**Metabolites in wild-type Nicotiana benthamiana leaves detected by negative-mode LC-MS**

Leaves of untreated wild-type Nicotiana benthamiana plants were frozen in liquid nitrogen, extracted with methanol and profiled by untargeted reverse-phase LC-MS/MS in negative-ion mode. These plants served as controls for lines expressing a cotton jasmonate ZIM-domain (JAZ) repressor.

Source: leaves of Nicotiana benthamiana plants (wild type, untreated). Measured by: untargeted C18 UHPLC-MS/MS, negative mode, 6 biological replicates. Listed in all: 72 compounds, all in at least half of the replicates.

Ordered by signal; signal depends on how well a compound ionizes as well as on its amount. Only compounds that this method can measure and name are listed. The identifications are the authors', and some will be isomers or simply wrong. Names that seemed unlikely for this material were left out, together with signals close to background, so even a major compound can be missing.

rank	molecule
1	Malic acid
2	Glutamine
3	Quinic acid
4	Aspartic acid
5	Glutamic acid
6	Allantoin
7	Caffeoylagmatine
8	N-p-Coumaroylagmatine
9	Tryptophan
10	2-Oxoglutaric acid
11	Glucose 1-phosphate
12	LPC 16:0
13	2-Isopropylmalic acid
14	Azelaic acid
15	Gluconic acid
16	Glucose 6-phosphate
17	LPC 18:2
18	Histidine
19	Adenine
20	LPE 18:2
21	LPE 18:3
22	N-p-Coumaroyltyramine
23	Fructose
24	Uridine
25	Glycerol 3-phosphate
26	Pantothenic acid
27	Riboflavin
28	Ascorbic acid
29	N-Acetylglutamic acid
30	Serine
31	Glyceric acid
32	MGMG 18:2
33	UDP-galactose
34	Salicylic acid
35	Cytidine
36	Citric acid
37	Arginine
38	Guanosine
39	Threonic acid
40	13-HOTrE
41	13-HODE
42	UMP
43	Dehydroascorbic acid
44	4,5-Dicaffeoylquinic acid
45	16-Hydroxyhexadecanoic acid
46	Salicylic acid 2-O-glucoside
47	Ribulose 5-phosphate
48	Indole-3-acetic acid
49	DGMG 18:2
50	Isoleucine
51	Ferulic acid
52	Abscisic acid glucose ester
53	Rutin
54	Tuberonic acid hexoside
55	Protocatechuic acid
56	12-OPDA
57	Malonic acid
58	LPC 18:0
59	Glutathione disulfide
60	AMP
61	Ferulic acid O-hexoside
62	Glutathione
63	Nicotianamine
64	3-Phosphoglyceric acid
65	3-Dehydroshikimic acid
66	Leu-Pro
67	CMP
68	Xanthine
69	NAD+
70	gamma-Glu-Glu
71	IMP
72	Sedoheptulose 7-phosphate

Organic acids such as malic and quinic acid rank near the top, alongside glutamine, aspartate and glutamate. Hydroxycinnamic acid amides of agmatine (caffeoylagmatine, N-p-coumaroylagmatine) are prominent, which fits the phenolamide-rich defence chemistry of Nicotiana leaves. Jasmonate-pathway compounds such as 12-OPDA and tuberonic acid hexoside are also detected.